Polar metabolites of proliferating Leishmania lainsoni promastigotes (HILIC negative mode)

Promastigotes are the flagellated insect-stage form of Leishmania. Here a clinical Leishmania lainsoni isolate carrying an integrated EGFP reporter was grown in exponential phase in M199 at pH 7.2 and 26 °C. Equal numbers of cells were extracted with chloroform/methanol/water and profiled by hydrophilic interaction LC-MS in negative ion mode.

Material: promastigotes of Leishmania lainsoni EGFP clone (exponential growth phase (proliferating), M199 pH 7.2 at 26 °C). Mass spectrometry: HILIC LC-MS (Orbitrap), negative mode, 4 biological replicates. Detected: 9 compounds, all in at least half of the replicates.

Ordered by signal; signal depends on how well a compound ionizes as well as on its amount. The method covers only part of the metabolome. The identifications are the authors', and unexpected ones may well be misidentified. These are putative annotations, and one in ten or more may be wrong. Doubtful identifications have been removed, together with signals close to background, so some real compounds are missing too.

- Phosphate
- Aspartic acid
- Allantoin
- Glycerol 3-phosphate
- UMP
- Taurine
- Glucose
- Ribose 5-phosphate
- Uridine

Inorganic phosphate and aspartate give the strongest signals, followed by allantoin, a purine breakdown product. Phosphorylated intermediates such as glycerol 3-phosphate, UMP and ribose 5-phosphate are also detected, with uridine the weakest. The cells were washed and resuspended in phosphate-buffered saline, so some residual buffer may add to the phosphate signal.